## Adding metformin to 2-deoxyglucose: adenine nucleotides in human UVW glioblastoma cells

Human UVW glioblastoma cells expressing a noradrenaline transporter were treated for 24 h with 2.5 mM 2-deoxyglucose, either alone or combined with 1 mM metformin. The comparison isolates what metformin, an inhibitor of mitochondrial complex I, adds on top of glycolytic blockade by 2-deoxyglucose. Metabolites were measured by HILIC LC-MS in positive ion mode.

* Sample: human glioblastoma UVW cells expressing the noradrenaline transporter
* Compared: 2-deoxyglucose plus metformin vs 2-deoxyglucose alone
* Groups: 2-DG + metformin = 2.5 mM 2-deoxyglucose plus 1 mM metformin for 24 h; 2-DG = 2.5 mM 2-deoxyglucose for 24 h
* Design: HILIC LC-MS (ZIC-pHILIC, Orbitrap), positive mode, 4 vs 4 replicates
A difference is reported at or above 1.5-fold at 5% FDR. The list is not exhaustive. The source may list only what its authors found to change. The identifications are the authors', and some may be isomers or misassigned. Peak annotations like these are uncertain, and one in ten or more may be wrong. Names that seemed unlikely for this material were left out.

Of 7 compounds compared, 2 were higher and 1 lower in “2-DG + metformin” than in “2-DG”.

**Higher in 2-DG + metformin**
* AMP — 2.4×, 4/4 agree
* ADP — 1.6×, 4/4 agree

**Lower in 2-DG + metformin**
* Adenine — 1.8×, 4/4 agree

AMP and ADP are higher with the combination only because they fall less than with 2-deoxyglucose alone. Both remain below the levels in untreated cells. Adenine drops further with the combination.